# Free epidermal fatty acids in newborn Fatp4 mutant mice with and without a keratinocyte Fatp1 transgene

Fatp4 mutant mice lack a key acyl-CoA synthetase for very long and ultralong fatty acids and die as newborns from a defective skin barrier. Here mutants carrying a Fatp1 transgene, expressed from the involucrin promoter in suprabasal keratinocytes, are compared with non-transgenic mutants. Free epidermal lipids were fractionated, and the fatty acid fractions were measured by direct-infusion mass spectrometry with internal standards, normalized to dry weight.

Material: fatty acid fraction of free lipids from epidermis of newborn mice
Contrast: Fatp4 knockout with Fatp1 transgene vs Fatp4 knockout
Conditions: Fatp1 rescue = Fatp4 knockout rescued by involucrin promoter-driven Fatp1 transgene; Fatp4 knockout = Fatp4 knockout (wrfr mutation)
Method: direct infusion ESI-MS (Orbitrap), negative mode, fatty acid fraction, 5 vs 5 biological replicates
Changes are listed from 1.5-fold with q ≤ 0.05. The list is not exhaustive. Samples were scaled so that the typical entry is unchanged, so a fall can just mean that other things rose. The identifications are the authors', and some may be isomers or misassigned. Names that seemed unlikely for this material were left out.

Of 47 compounds compared, 6 were higher and 17 lower in “Fatp1 rescue” than in “Fatp4 knockout”.

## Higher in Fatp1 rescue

| metabolite | factor | same direction in |
| --- | --- | --- |
| FA 32:0;O | 6.5x | 5/5 |
| FA 30:0;O | 3.8x | 5/5 |
| FAHFA 18:2/32:0;O | 3.4x | 5/5 |
| FAHFA 18:2/30:0;O | 2.7x | 5/5 |
| FA 34:0;O | 2.1x | 5/5 |
| Myristic acid | 1.6x | 5/5 |

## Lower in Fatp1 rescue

| metabolite | factor | same direction in |
| --- | --- | --- |
| FA 32:1 | 18x | 5/5 |
| FA 30:1 | 14x | 5/5 |
| FA 28:1 | 11x | 3/3 |
| FA 34:2 | 10x | 3/3 |
| FA 32:2 | 9.6x | 3/3 |
| FA 26:1 | 7x | 5/5 |
| FA 34:1 | 6.7x | 3/3 |
| FA 24:0;O | 5.6x | 5/5 |
| FA 24:1;O | 5.5x | 3/3 |
| Arachidic acid | 3.6x | 5/5 |
| FA 24:1 | 3.4x | 5/5 |
| FA 22:1 | 3.4x | 5/5 |
| FAHFA 18:2/32:1;O or FAHFA 18:3/32:0;O | 2.5x | 5/5 |
| FAHFA 18:2/34:2;O | 2x | 5/5 |
| Behenic acid | 2x | 5/5 |
| Tricosanoic acid | 1.9x | 5/5 |
| Lignoceric acid | 1.8x | 5/5 |

With the transgene, the monounsaturated and diunsaturated very long fatty acids that build up in mutants are lower, as are arachidic and behenic acid and FA 24:0;O and FA 24:1;O. Saturated long hydroxy fatty acids such as FA 32:0;O and FA 30:0;O, and their linoleate esters, are higher, so the changes reverse those seen in the mutant.